Metabolites in Saccharomyces cerevisiae after six days of stationary phase with analog-sensitive PKA inhibited

Yeast carrying analog-sensitive alleles of the PKA catalytic subunits were kept in stationary phase for six days in synthetic medium, with or without a bulky ATP-analogue inhibitor that selectively blocks the engineered kinase. At this stage the study finds stress granules maturing into a solid-like state through PKA-dependent phosphorylation. Polar metabolites were extracted from whole cells collected on filters.

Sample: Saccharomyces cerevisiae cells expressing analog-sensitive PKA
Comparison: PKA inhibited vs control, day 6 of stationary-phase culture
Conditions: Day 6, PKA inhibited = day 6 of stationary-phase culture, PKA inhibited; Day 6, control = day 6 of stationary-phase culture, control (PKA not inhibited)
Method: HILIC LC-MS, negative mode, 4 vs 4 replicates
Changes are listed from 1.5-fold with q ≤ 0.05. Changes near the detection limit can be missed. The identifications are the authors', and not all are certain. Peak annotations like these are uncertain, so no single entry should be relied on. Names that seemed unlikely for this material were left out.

Of 61 compounds tested, none was higher and 1 lower in “Day 6, PKA inhibited” than in “Day 6, control”.

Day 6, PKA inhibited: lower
UMP: 4.5×.

The pyrimidine nucleotide UMP passes the threshold and is lower in PKA-inhibited cells after six days of starvation.